**Identified metabolites in human cerebrospinal fluid from Huntington's disease gene carriers and controls**

Cerebrospinal fluid was collected by lumbar puncture from people carrying the expanded CAG repeat in the huntingtin gene, both before and after clinical onset, and from control subjects. It was profiled by untargeted reverse-phase liquid chromatography–mass spectrometry in positive and negative ionization modes. Detected features were named by matching mass and retention time against an in-house library of characterized metabolites, so only compounds present in that library could be identified. The list pools all subjects and gives names without amounts.

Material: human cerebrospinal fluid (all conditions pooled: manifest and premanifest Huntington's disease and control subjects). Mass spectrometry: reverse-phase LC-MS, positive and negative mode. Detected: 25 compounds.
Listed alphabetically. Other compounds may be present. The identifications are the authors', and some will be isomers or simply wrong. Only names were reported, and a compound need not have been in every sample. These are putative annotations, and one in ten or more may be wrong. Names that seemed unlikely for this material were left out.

* 4-Acetamidobutanoic acid
* 5-Hydroxytryptophan
* 5-Methylcytosine
* Adenosine
* CAR 2:0
* CAR 5:0-DC
* Corticosterone
* Cortisone
* Creatinine
* Deoxyuridine
* Hypoxanthine
* Leucine
* Levodopa
* Lumichrome
* N-Acetylalanine
* N-Acetylproline
* N6,N6,N6-Trimethyllysine
* Ophthalmic acid
* Phenylalanine
* S-Adenosylhomocysteine
* Thyroxine
* Tryptophan
* Tyrosine
* Valine
* Xanthine

The named compounds include the aromatic amino acids phenylalanine, tyrosine and tryptophan, alongside tyrosine-derived levodopa and thyroxine and the serotonin precursor 5-hydroxytryptophan. Purine breakdown products (adenosine, hypoxanthine, xanthine), short-chain acylcarnitines and the corticosteroids corticosterone and cortisone also appear. Lumichrome is a degradation product of riboflavin.